# Central carbon and amino acid metabolites in wild-type Chlamydomonas reinhardtii cells under normal light

Wild-type cells of the green alga Chlamydomonas reinhardtii were grown under normal light, harvested, freeze-dried and extracted with chloroform:methanol. The extracts were measured by targeted ion-pair reverse-phase LC-MS/MS in negative mode, using a panel built for phosphorylated sugars, organic acids, nucleotides, redox cofactors and amino acids.

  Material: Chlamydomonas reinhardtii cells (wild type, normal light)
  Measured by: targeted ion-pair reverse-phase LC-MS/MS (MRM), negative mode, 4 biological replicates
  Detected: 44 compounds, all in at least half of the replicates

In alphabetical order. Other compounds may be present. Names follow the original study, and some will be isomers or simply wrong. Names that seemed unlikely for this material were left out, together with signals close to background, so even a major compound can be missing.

  2-Oxoglutaric acid
  3-Phosphoglyceric acid
  6-Phosphogluconic acid
  ADP-glucose
  Alanine
  Asparagine
  Aspartic acid
  ATP
  cis-Aconitic acid
  Citric acid
  Cystine
  Dihydroxyacetone phosphate
  Erythrose 4-phosphate
  Fructose 1,6-bisphosphate
  Fumaric acid
  Glucose
  Glucose 6-phosphate
  Glutamic acid
  Glutamine
  Glutathione disulfide
  Glyceraldehyde 3-phosphate
  Hexose 1-phosphate
  Histidine
  Isocitric acid
  Leucine or Isoleucine
  Malic acid
  Methionine
  NAD+
  NADH
  NADP+
  Pentulose 5-phosphate
  Phosphoenolpyruvic acid
  Ribose 5-phosphate
  Ribulose 1,5-bisphosphate
  Sedoheptulose 7-phosphate
  Serine
  Shikimic acid
  Succinic acid
  Sucrose
  Threonine
  Tryptophan
  Tyrosine
  UDP-glucose
  Valine

The panel covers Calvin-Benson cycle intermediates such as ribulose 1,5-bisphosphate, sedoheptulose 7-phosphate and 3-phosphoglyceric acid, along with glycolytic and TCA cycle acids, nucleotide sugars such as ADP-glucose and UDP-glucose, and the NAD and NADP cofactors. Because the list is not ranked, it shows which compounds were detected, not how abundant they are.